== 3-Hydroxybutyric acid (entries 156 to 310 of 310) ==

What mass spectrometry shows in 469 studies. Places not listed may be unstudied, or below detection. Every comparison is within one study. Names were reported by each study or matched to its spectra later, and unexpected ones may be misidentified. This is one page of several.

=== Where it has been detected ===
jejunal contents (Mus musculus) | 1 study
ileal contents (Mus musculus) | 1 study
enthesis interstitial fluid (Mus musculus) | 1 study
femur (Mus musculus) | 1 study
heart left ventricle (Mus musculus) | 1 study
RAW264.7 cells (Mus musculus) | 1 study
Kupffer cells (Mus musculus) | 1 study
medial prefrontal cortex (Mus musculus) | 1 study
4T1 tumor (Mus musculus) | 1 study
colorectal tumor (Mus musculus) | 1 study
subcutaneous adipose tissue (Mus musculus) | 1 study
J2 macrophages (Mus musculus) | 1 study
J2 macrophages (Mus musculus with Cowpox virus) | 1 study
gut contents (Mus musculus) | 1 study
intestinal contents (Mus musculus with Escherichia coli) | 1 study
kidney (Mus musculus) | 1 study
lens (Mus musculus) | 1 study
epididymal white adipose tissue (Mus musculus) | 1 study
visceral white adipose tissue (Mus musculus) | 1 study
prostate (Mus musculus) | 1 study
placenta (Mus musculus) | 1 study
fetal serum (Mus musculus) | 1 study
entorhinal cortex (Mus musculus) | 1 study
primary visual cortex (Mus musculus) | 1 study
embryonic fibroblasts (Mus musculus) | 1 study
induced renal tubular epithelial cells (Mus musculus) | 1 study
mIMCD-3 cells (Mus musculus) | 1 study
hematopoietic stem cells (Mus musculus) | 1 study
striatum (Mus musculus) | 1 study
bone marrow-derived macrophages (Mus musculus) | 1 study
blood serum (Oreochromis niloticus) | 1 study
longissimus dorsi muscle (Oryctolagus cuniculus) | 1 study
blood plasma (Ovis aries) | 1 study
rumen contents (Ovis aries) | 1 study
milk (Ovis aries) | 1 study
feces (Panthera tigris altaica) | 1 study
hepatopancreas (Penaeus vannamei) | 1 study
cultured cells (Pseudomonas protegens) | 1 study
esophagus (Rattus norvegicus) | 1 study
colon (Rattus norvegicus) | 1 study
cecal content (Rattus norvegicus) | 1 study
urine (Rattus norvegicus) | 1 study
CTX TNA2 cells (Rattus norvegicus) | 1 study
NRK-49F cells (Rattus norvegicus) | 1 study
feces (Rhinolophus ferrumequinum) | 1 study
cultured cells (Roseovarius nubinhibens) | 1 study
cultured cells (Saccharomyces cerevisiae) | 1 study
cultured cells (Staphylococcus aureus) | 1 study
cultured cells (Streptomyces virginiae) | 1 study
blood plasma (Sus scrofa) | 1 study
liver (Sus scrofa) | 1 study
immature Sertoli cells (Sus scrofa) | 1 study
IPEC-J2 cells (Sus scrofa) | 1 study
IPEC-J2 cells (Sus scrofa with Porcine epidemic diarrhea virus) | 1 study
IPEC-J2 cells (Sus scrofa with Rotavirus A) | 1 study
IPEC-J2 cells (Sus scrofa with Rotavirus A with Porcine epidemic diarrhea virus) | 1 study
feces (Trachemys scripta elegans) | 1 study
leaf (Vitis vinifera) | 1 study
agricultural soil (microbial community) | 1 study
salt marsh sediment (microbial community) | 1 study
grassland soil (microbial community) | 1 study
aerobic granular sludge (microbial community) | 1 study
anaerobic microcosm (microbial community) | 1 study
plastisphere (microbial community) | 1 study
hot spring microbial mat (microbial community) | 1 study
supragingival dental plaque (microbial community with Homo sapiens) | 1 study
stinky tofu brine (microbial community with Glycine max) | 1 study
hindgut (microbial community with Bombus terrestris) | 1 study
rhizosphere soil (microbial community with Glycine max) | 1 study

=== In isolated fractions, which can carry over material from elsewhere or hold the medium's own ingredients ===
cultured cells, extracellular vesicles (Alicyclobacillus acidoterrestris) | 1 study
duodenum, mucus (Camelus bactrianus) | 1 study
jejunum, mucus (Camelus bactrianus) | 1 study
ileum, mucus (Camelus bactrianus) | 1 study
culture medium (Escherichia coli) | 1 study
Ect1/E6E7 cells, culture medium (Homo sapiens) | 1 study
Ect1/E6E7 cells, culture medium (Homo sapiens with Gardnerella vaginalis) | 1 study
Ect1/E6E7 cells, culture medium (Homo sapiens with Lactobacillus crispatus) | 1 study
End1/E6E7 cells, culture medium (Homo sapiens) | 1 study
End1/E6E7 cells, culture medium (Homo sapiens with Gardnerella vaginalis) | 1 study
End1/E6E7 cells, culture medium (Homo sapiens with Lactobacillus crispatus) | 1 study
blastocyst, culture medium (Homo sapiens) | 1 study
adipocytes, culture medium (Homo sapiens) | 1 study
cultured cells, culture medium (Lacticaseibacillus rhamnosus) | 1 study
cultured cells, culture medium (Streptomyces sp. HU2014) | 1 study
cultured cells, culture medium (Trypanosoma congolense) | 1 study
culture medium (Trypanosoma congolense) | 1 study
industrial wastewater, cell-free filtrate (microbial community) | 1 study

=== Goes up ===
surgically resected human ascending aorta tissue | thoracic aortic aneurysm vs non-diseased aorta | 2× (n=21)
whole blood of healthy young human volunteers | 58 h vs 10 h fasting | 1.5× (n=4)
blood plasma of male wildland firefighters | after 45-min intense exercise vs before | 1.8× (n=11)
blood plasma of C57BL/6 mice | 1 week of wheel-running exercise vs sedentary | 5.2× (n=3)
blood serum of mice | ketogenic diet vs control purified diet, at baseline (0 h) | 6.7× (n=5)
blood serum of mice | ketogenic diet vs chow, at baseline (0 h) | 1.9× (n=5)
serum of male C57BL/6 mice | intratracheal LPS (8 h) vs saline | 8.7× (n=5)
blood serum of adult male C57BL/6J mice | high-fat diet vs standard diet, wild type | 4.5× (n=4)
blood serum of adult male C57BL/6J mice | high-fat diet vs standard diet, NQO1 transgenic | 6.6× (n=5)
serum of adult COVID-19 patients without major comorbidities | fatal vs asymptomatic COVID-19 | 2.5× (n=16)
blood serum of 87-week-old female C57BL/6J mice | calorie restriction (fasted overnight) vs ad libitum feeding (not fasted) | 8.8× (n=8)
blood serum of 87-week-old female C57BL/6J mice | calorie restriction in two meals (fasted overnight) vs ad libitum feeding (not fasted) | 8.1× (n=8)
blood serum of 87-week-old female C57BL/6J mice | 4 h time-restricted feeding (fasted overnight) vs ad libitum feeding (not fasted) | 4.3× (n=7)
blood serum of 87-week-old female C57BL/6J mice | 8 h time-restricted feeding (fasted overnight) vs ad libitum feeding (not fasted) | 4.8× (n=7)
cecal contents of female C57BL/6N mice | DSS-induced colitis vs normal control | 8.4× (n=6)
cecal content of 7-week-old female C57BL/6 mice | Envigo (hyperparasitemia-susceptible) vs Jackson (resistant) vendor mice | 2.3× (n=6)
brain heart infusion broth culture medium of Fusobacterium mortiferum ATCC 25557 | broth after Fusobacterium mortiferum growth vs uninoculated broth | 4.1× (n=4)
mycelium of Streptomyces strain KH13 (Streptomyces virginiae) scraped from CPDA plates | confrontation culture with fungal pathogen vs KH13 grown alone | 2.5× (n=3)
cells of the clinical Escherichia coli isolate MS14386 | pooled human serum vs RPMI medium (2 h) | 1.8× (n=6)
cells of the clinical Escherichia coli isolate MS14387 | pooled human serum vs RPMI medium (2 h) | 1.5× (n=5)
epididymal white adipose tissue of adult male C57BL/6J mice | high-fat diet vs standard diet, wild type | 5.7× (n=5)
feces of Collaborative Cross mice | 8 weeks after transfer to LBNL (LBNL chow) vs at UNC (UNC chow) | 1.7× (n=48)
colonic and rectal feces of neonatal Wistar rats | sodium butyrate vs saline for 2 weeks, both after hypoxic-ischemic brain damage | 7.7× (n=6)
human feces | inflammatory bowel disease vs healthy controls | 2.3× (n=43)
intestinal contents of male C57BL/6J mice | 24 h fasting vs ad libitum feeding | 2.7× (n=5)
leaves of field-grown Vitis vinifera 'Malvasia Fina' vines | esca scorched leaves vs healthy vines | 1.6× (n=6)
lenses of wild-type C57BL/6J mice | postnatal day 3 vs embryonic day 18 | 4.6× (n=4)
liver of male C57BL/6J mice | carbon tetrachloride-induced acute liver injury vs olive oil control | 1.5× (n=7)
liver tissue of mice with MAFLD-associated hepatocellular carcinoma | intermittent fasting vs control | 6.3× (n=5)
lung tissue of mice | LPS-induced acute lung injury vs PBS | 1.5× (n=10)
rumen fluid of lactating Holstein cows vs rumen fluid of Holstein growing heifers | lactating cows vs growing heifers, normal period | 2× (n=6)
skeletal muscle of adult male C57BL/6J mice | high-fat diet vs standard diet, wild type | 3.5× (n=5)
skeletal muscle of adult male C57BL/6J mice | high-fat diet vs standard diet, NQO1 transgenic | 3.2× (n=5)
skin of female Yulin black duck embryos | embryonic day 21 vs embryonic day 15 | 2.5× (n=6)
Changsha stinky tofu fermentation brine | 15 days vs 0 days of fermentation | 2.9× (n=6)
Changsha stinky tofu fermentation brine | 45 days vs 0 days of fermentation | 8.1× (n=6)
Changsha stinky tofu fermentation brine | 60 days vs 0 days of fermentation | 1.9× (n=6)
visceral white adipose tissue of adult male C57BL/6J mice | high-fat diet vs standard diet, wild type | 2.4× (n=5)
visceral white adipose tissue of adult male C57BL/6J mice | high-fat diet vs standard diet, NQO1 transgenic | 2.8× (n=5)
bodies (thorax and abdomen) of adult male Drosophila melanogaster (w1118CS) | high sugar diet (7 days) vs control diet, both fasted | 1.8× (n=5)

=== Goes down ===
agricultural silty clay loam soil from a site with long-term PAH exposure, incubated 100 days in a greenhouse | fresh PAH spike (phenanthrene, pyrene, benzo(a)pyrene; 100 d) vs unspiked soil | 6.3× (n=4)
human blood plasma | hepatocellular carcinoma vs healthy donors | 1.9× (n=35)
human blood plasma | benign hepatic lesions vs healthy donors | 1.6× (n=35)
fasting blood plasma of adults in an inpatient feeding trial | ultra-processed diet vs unprocessed diet (2 weeks each, crossover) | 1.9× (n=20)
EDTA blood plasma of adults | transplant recipients without GvHD (day 90) vs healthy sibling donors | 2.3× (n=31)
EDTA blood plasma of adults | transplant recipients at acute GvHD onset vs healthy sibling donors | 1.7× (n=12)
blood serum of mice | control purified diet vs chow, at baseline (0 h) | 2.7× (n=5)
serum of mice | gefitinib vs untreated, in NSCLC model | 1.7× (n=8)
blood serum of 7-week-old female C57BL/6 mice | Charles River (hyperparasitemia-susceptible) vs Jackson (resistant) vendor mice | 1.8× (n=6)
colorectal tumours of AOM/DSS-treated female C57BL/6J mice | Faecalibacterium prausnitzii plus Peptostreptococcus stomatis vs no bacterial intervention | 1.8× (n=3)
exosomes (extracellular vesicles) isolated from cultures of Alicyclobacillus acidoterrestris DSM 3922 | acid stress at pH 2.5 vs control at pH 4.0 | 3.2× (n=4)
enterotoxigenic Escherichia coli (ETEC) cells grown 18 h in LB medium | phage-resistant mutant WRP vs wild type | 1.6× (n=6)
feces of adult C57BL/6J mice | preventive D-lactate-free probiotic vs none, both with DSS colitis | 1.8× (n=10)
feces of adult C57BL/6J mice | therapeutic D-lactate-free probiotic vs none, both with DSS colitis | 1.6× (n=10)
colonic and rectal feces of neonatal Wistar rats | hypoxic-ischemic brain damage vs sham surgery, both given saline | 7× (n=6)
feces of male BALB/c mice | paeonol 50 mg/kg vs vehicle, both with 3% DSS colitis | 2.3× (n=7)
feces of male BALB/c mice | paeonol 100 mg/kg vs vehicle, both with 3% DSS colitis | 18× (n=8)
left ventricular myocardium of male C57BL/6J mice | myocardial ischemia-reperfusion (infarct border zone) vs sham | 1.9× (n=8)
top 5 mm of a hot spring chlorophototrophic microbial mat (Mushroom Spring, Yellowstone) | mid-day (13:30 h) vs night (01:00 h) | 2.2× (n=3)
liver of male C57BL/6J mice | Malus hupehensis leaf extract (1.68 g/kg, 10 days) vs saline, both with carbon tetrachloride-induced liver injury | 2.7× (n=7)
lyophilized dairy products made from cow's milk | yogurt (fermented) vs non-fermented milk | 2.2× (n=5)
quadriceps muscle of adult male C57BL/6NTac mice | 30 min after i.p. glucose vs fasted, on regular water | 3.1× (n=7)
rumen fluid of Holstein heifers | summer heat stress vs normal period, heifers | 1.9× (n=6)
skin biopsies from the lower leg of older human adults | acute wound edge day 7 vs day 1 | 1.6× (n=13)
bodies (thorax and abdomen) of adult male Drosophila melanogaster (w1118CS) | refed with glucose (1 h) vs fasted, after 7 days of high sugar diet | 2.8× (n=5)

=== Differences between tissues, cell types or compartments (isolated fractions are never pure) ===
0.2 µm filtrate of industrial saponification wastewater from a wastewater treatment plant | aeration tank vs raw water | 10× lower (n=4)
0.2 µm filtrate of industrial saponification wastewater from a wastewater treatment plant | final sedimentation tank vs raw water | 12× lower (n=4)
Homo sapiens | red blood cells vs plasma, after 10 h fasting | 5.1× lower (n=4)